Metabolites detected in human serum by positive-mode pseudotargeted LC-MS/MS, moyamoya patients and controls

Serum from patients with moyamoya disease and from healthy controls was profiled. Moyamoya disease is a progressive steno-occlusive disorder of the intracranial carotid arteries that presents with ischemic or hemorrhagic events. Detection used pseudotargeted reverse-phase liquid chromatography with multiple-reaction monitoring in positive ion mode. The list gives the compounds reported across all groups together.

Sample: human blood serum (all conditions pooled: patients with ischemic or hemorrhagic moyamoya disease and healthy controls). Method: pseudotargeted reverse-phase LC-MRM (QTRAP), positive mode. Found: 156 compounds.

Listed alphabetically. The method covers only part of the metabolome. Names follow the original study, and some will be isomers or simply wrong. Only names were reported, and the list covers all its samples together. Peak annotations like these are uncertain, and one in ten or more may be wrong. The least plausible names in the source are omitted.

- 1-Methyladenosine
- 1-Methylguanine
- 1-Methylhistidine
- 17alpha-Hydroxyprogesterone
- 5-Hydroxyindoleacetic acid
- 7-Ketocholesterol
- Acetaminophen
- Acetaminophen glucuronide
- Adenine
- Ala-Leu
- Ala-Trp
- Arachidonic acid
- Arginine
- Biliverdin
- Caffeine
- CAR 10:1
- CAR 12:0
- CAR 12:1
- CAR 14:0
- CAR 14:1
- CAR 14:2
- CAR 16:0
- CAR 16:1
- CAR 18:0
- CAR 18:1
- CAR 18:2
- CAR 2:0
- CAR 3:0
- CAR 4:0
- CAR 5:0
- CAR 6:0
- CAR 8:0
- Carnitine
- Cer 42:1;O2
- Cholic acid
- Choline
- Corticosterone
- Cortisol
- Creatine
- Creatinine
- Cysteine-glutathione disulfide
- Deoxycholic acid
- DG 36:3
- DG 36:4
- Dihomo-gamma-linolenic acid
- Dimethyl sulfone
- Dimethylglycine
- Docosahexaenoic acid
- Docosapentaenoic acid
- EPA
- FA 20:1
- gamma-Glu-Leu
- gamma-Tocopherol
- Gluconic acid
- Glucuronic acid
- Glutamic acid
- Glutamine
- Gly-Pro
- Glycerol 3-phosphate
- Glycerophosphocholine
- Glycochenodeoxycholic acid
- Glycocholic acid
- Hippuric acid
- Hypoxanthine
- Indole-3-acetic acid
- Indole-3-propionic acid
- Indolelactic acid
- Isoleucine
- Kynurenine
- LacCer 18:1;O2/16:0
- Leucine
- Linoleic acid
- LPC 14:0
- LPC 15:0
- LPC 16:0
- LPC 16:1
- LPC 17:0
- LPC 18:0
- LPC 18:1
- LPC 18:2
- LPC 18:3
- LPC 20:0
- LPC 20:1
- LPC 20:2
- LPC 20:3
- LPC 20:4
- LPC 20:5
- LPC 22:4
- LPC 22:5
- LPC 22:6
- LPC O-16:0
- LPC O-18:1
- LPE 16:0
- LPE 18:0
- LPE 18:1
- LPE 18:2
- LPE 22:6
- Methionine
- MG 16:0
- MG 18:2
- N-Acetylarginine
- N-Acetylmethionine
- N-Acetylornithine
- N1-Methyl-2-pyridone-5-carboxamide
- N4-Acetylcytidine
- N6,N6,N6-Trimethyllysine
- Nicotinamide
- Oleamide
- Palmitic acid
- Palmitoleic acid
- Palmitoylethanolamide
- Pantothenic acid
- Paraxanthine
- PC 15:0_16:0
- PC 16:0_22:6
- PC 16:1_20:4
- PC 18:0_20:5
- PC 18:0_22:6
- PC 18:1_18:2
- PC 32:1
- PC 33:1
- PC 34:3
- PC 36:4
- PC 38:4
- PC O-36:2
- PC O-36:5
- PC O-38:4
- PE 16:0_16:0
- PE 36:4
- PE 36:5
- PE O-36:4
- PE O-36:6
- PE O-38:5
- PE O-38:6
- Phenylacetylglutamine
- Phenylacetylglycine
- Phenylalanine
- Pipecolic acid
- Proline
- Propionylglycine
- Retinol
- S-Adenosylhomocysteine
- S1P
- Serine
- Serotonin
- SM 18:1;O2/12:0
- SM 30:0;O2
- SM 32:2;O2
- SM 33:1;O2
- SM 33:2;O2
- Sphinganine
- Taurine
- Tryptophan
- Tyrosine
- Uric acid
- Vaccenic acid

An almost complete series of acylcarnitines from CAR 2:0 to CAR 18:2 is present, together with many lysophosphatidylcholines, phosphatidylcholines, phosphatidylethanolamines including ether species, and sphingomyelins. Acetaminophen and acetaminophen glucuronide reflect medication taken by some participants. Caffeine and paraxanthine reflect diet.